== Metabolites detected in pig heart after coronary occlusion and reperfusion (reverse-phase, negative ion mode) ==

Miniature pigs underwent balloon occlusion of two coronary arteries to model acute myocardial infarction with multivessel disease. Either only the culprit artery or both arteries were then reopened. Heart tissue was collected after 90 minutes of reperfusion, flushed of blood with cold saline and frozen. This list gives the compounds that a reverse-phase separation with negative-ion detection identified across the samples of both groups.

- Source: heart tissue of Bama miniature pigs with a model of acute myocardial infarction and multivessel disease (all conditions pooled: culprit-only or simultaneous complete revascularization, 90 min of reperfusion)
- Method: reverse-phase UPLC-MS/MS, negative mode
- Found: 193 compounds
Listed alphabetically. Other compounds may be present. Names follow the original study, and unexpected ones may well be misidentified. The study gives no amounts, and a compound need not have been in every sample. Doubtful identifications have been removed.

1,5-Anhydroglucitol; 1-Carboxyethylisoleucine; 1-Carboxyethylleucine; 1-Carboxyethylphenylalanine; 1-Carboxyethyltyrosine; 1-Carboxyethylvaline; 1-Methylhistidine; 12,13-DiHOME; 13-HODE or 9-HODE; 2'-O-Methyluridine; 2-Hydroxy-3-methylpentanoic acid; 2-Hydroxydecanedioic acid; 2-Hydroxydecanoic acid; 2-Hydroxyisocaproic acid; 2-Hydroxypalmitic acid; 2-Hydroxystearic acid.
2-Methylcitric acid or Homocitric acid; 3'-AMP; 3-Hydroxydecanoic acid; 3-Hydroxydodecanoic acid; 3-Hydroxyhexadecanoic acid; 3-Hydroxyhexanoic acid; 3-Hydroxyhippuric acid; 3-Hydroxykynurenine; 3-Hydroxymyristic acid; 3-Hydroxyoctanoic acid; 3-Hydroxyoleic acid; 3-Hydroxystearic acid; 3-Methyl-2-oxovaleric acid; 3-Methylhistidine; 3-Phosphoglyceric acid; 4-Ethylphenyl sulfate.
4-Hydroxyhippuric acid; 4-Hydroxynonenal glutathione; 4-Hydroxyphenyllactic acid; 4-Pyridoxic acid; 5-Hydroxyhexanoic acid; 5-Methyluridine; 6-Oxopiperidine-2-carboxylic acid; 8-Hydroxyoctanoic acid; 9,10-DiHOME; Acetyl-CoA; Adenosine 2'-phosphate; Adenosine 3',5'-diphosphate; Adenylosuccinic acid; ADP; ADP-ribose; Arachidic acid.
Arachidonic acid; Azelaic acid; beta-Citrylglutamic acid; beta-Hydroxyisovalerylglycine; Butyric acid; cAMP; Capric acid; Caproic acid; Chenodeoxycholic acid; Cinnamoylglycine; Citric acid; CoA-glutathione; Coenzyme A; Corticosterone; Cortisol; Deoxyguanosine.
Deoxyinosine; Deoxyuridine; Dephospho-CoA; Dihydrouracil; Dihydrouridine; Docosahexaenoic acid; Dodecanedioic acid; FA 12:1;DC; FA 14:1; FA 14:2; FA 16:2; FA 16:3; FA 17:1; FA 18:3; FA 20:1; FA 20:2.
FA 20:3; FA 22:1; FA 22:2; FA 22:3; FA 22:4; FA 22:5; FAD; FMN; Gly-Ile; Gly-Leu; Glycerol; Glycochenodeoxycholic acid; Glycohyocholic acid; Glycohyodeoxycholic acid; Guanosine; Heptadecanoic acid.
Hexadecanedioic acid; Hexanoylglycine; Hippuric acid; Histidine; Hyocholic acid; Hyodeoxycholic acid; Hypoxanthine; Ile-Gly; Indoleacetylglycine; Indolelactic acid; Indoxyl sulfate; Inosine; Isobutyrylglycine; Isovalerylglycine; Ketoleucine; Linoleic acid.
Linoleoyl ethanolamide; LPC 16:0; LPC 18:1; LPC 18:2; LPC 20:4; LPE 18:0; LPE 18:1; LPE 18:2; LPE 20:4; LPG 16:0; LPG 18:0; LPG 18:1; LPG 18:2; LPI 16:0; LPI 18:0; LPI 18:1.
LPI 18:2; LPI 20:4; LPS 18:0; Maltotetraose; Maltotriose; Mead acid; MG 16:1; MG 17:0; MG 18:1; MG 18:2; MG 20:2; MG 20:4; N-Acetylisoleucine; N-Acetylleucine; N-Acetylmethionine; N-Acetylphenylalanine.
N-Acetyltaurine; N-Acetylthreonine; N-Acetyltyrosine; N-Acetylvaline; N-Formylanthranilic acid; N-Formylmethionine; N-Linoleoyltaurine; N2,N5-Diacetylornithine; N6-Acetyllysine; NAD+; Nonadecanoic acid; Octadecenedioic acid; Oleic acid or Vaccenic acid; Oleoyl ethanolamide; Oxalic acid; p-Cresol glucuronide.
p-Cresol sulfate; Palmitic acid; Palmitoleic acid; Palmitoylethanolamide; Pantetheine 4'-phosphate; Pantethine; Pantothenic acid; Pentadecanoic acid; Phenol sulfate; Phenyl glucuronide; Phenylacetylglycine; Phosphoenolpyruvic acid; Phosphoethanolamine; Pseudouridine; Pyroglutamic acid; Riboflavin.
S-Adenosylhomocysteine; Salicylic acid; Salicyluric acid; Sedoheptulose 7-phosphate; Stearic acid; Sulfate (tentative); Taurine; Tetradecanedioic acid; Thiamine pyrophosphate; Thymidine; Thymine; Tyr-Gly; UDP-glucuronic acid; Undecanedioic acid; Uridine; Val-Gln.
Xanthosine.

Free fatty acids, hydroxy fatty acids and lysophospholipids make up much of the list. Coenzyme A, its precursors and derivatives are also well represented, including acetyl-CoA, dephospho-CoA, pantetheine 4'-phosphate and pantothenic acid, in keeping with the heart's reliance on fatty acid oxidation. Hyocholic and hyodeoxycholic acids are typical pig bile acids, and microbial or dietary compounds such as p-cresol sulfate, indoxyl sulfate and salicylates reach the heart through the circulation.